Barley mesophyll apoplastic fluid 24 h after infiltration with Xanthomonas translucens pv. undulosa versus water

Leaves of barley cv. Morex were infiltrated either with Xanthomonas translucens pv. undulosa, a bacterium that multiplies in the intercellular spaces of the mesophyll and causes bacterial leaf streak, or with water as a mock control. After 24 hours, apoplastic fluid was recovered by vacuum infiltration and centrifugation and its polar metabolites profiled by gas chromatography–time-of-flight mass spectrometry. The fluid carries both host and bacterial metabolites.

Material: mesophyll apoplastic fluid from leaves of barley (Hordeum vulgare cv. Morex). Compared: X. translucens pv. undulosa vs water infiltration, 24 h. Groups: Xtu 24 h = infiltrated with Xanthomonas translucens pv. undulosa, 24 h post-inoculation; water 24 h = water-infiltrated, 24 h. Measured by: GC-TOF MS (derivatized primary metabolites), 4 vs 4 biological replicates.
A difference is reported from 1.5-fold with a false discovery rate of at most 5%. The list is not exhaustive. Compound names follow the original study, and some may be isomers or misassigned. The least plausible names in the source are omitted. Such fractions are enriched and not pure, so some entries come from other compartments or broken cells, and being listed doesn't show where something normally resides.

Of 65 compounds tested, 5 were higher and 3 lower in “Xtu 24 h” than in “water 24 h”.

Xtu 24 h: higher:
- Glucose 6-phosphate | 11-fold, q=0.0009
- Citric acid | 8.1-fold, q=0.0001
- Aconitic acid | 1.9-fold, q=0.03
- Xylose | 1.8-fold, q=0.002
- Glycolic acid | 1.5-fold, q=0.02

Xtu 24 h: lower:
- Serine | 2-fold, q=0.03
- Pyroglutamic acid | 1.9-fold, q=0.01
- Shikimic acid | 1.8-fold, q=0.03

Glucose 6-phosphate rises most, alongside the TCA-cycle intermediates citric and aconitic acid, while serine, pyroglutamic acid and shikimic acid fall. Glucose 6-phosphate is normally an intracellular metabolite, so its appearance in the fluid may come from bacterial cells carried into the extract or from leakage of damaged host cells.